Headspace volatiles of human upper-back sebum collected on gauze

Healthy adult volunteers rubbed gauze swabs over the skin of their upper back at home, after not showering for at least a day. The swabs were sealed in plastic bags and kept at room temperature for up to two days. Their volatile and semi-volatile compounds were then sampled by dynamic headspace, thermally desorbed and analysed by gas chromatography–mass spectrometry. Compounds were named putatively by matching their electron-ionization spectra to a library.

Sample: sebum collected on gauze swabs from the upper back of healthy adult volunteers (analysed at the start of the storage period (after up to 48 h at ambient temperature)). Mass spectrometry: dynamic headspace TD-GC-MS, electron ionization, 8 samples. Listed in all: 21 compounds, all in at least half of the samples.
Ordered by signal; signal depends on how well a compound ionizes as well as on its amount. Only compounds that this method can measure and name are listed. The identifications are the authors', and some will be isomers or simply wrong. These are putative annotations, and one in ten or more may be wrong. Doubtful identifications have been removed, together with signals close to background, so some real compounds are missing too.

rank	name
1	Squalene
2	Heptadecane
3	Dodecane
4	Methyl palmitoleate
5	Methyl palmitate
6	Eicosane
7	Methyl heptadecanoate
8	Methyl pentadecanoate
9	Methyl myristate
10	Methyl stearate
11	Methyl decanoate
12	Methyl oleate
13	Limonene
14	Methyl myristoleate
15	Methyl octanoate
16	Methyl linoleate
17	Methyl dodecanoate
18	Methyl tridecanoate
19	Methyl nonanoate
20	Decane
21	Methyl undecanoate

Squalene, a hydrocarbon made by sebaceous glands and a hallmark of human sebum, ranks first. Apart from limonene, the remaining compounds are straight-chain alkanes and a series of fatty acid methyl esters from C8 to C18, including odd-chain esters such as methyl pentadecanoate and methyl heptadecanoate. Alkanes and limonene may partly come from the environment, the gauze or personal care products rather than from the skin itself.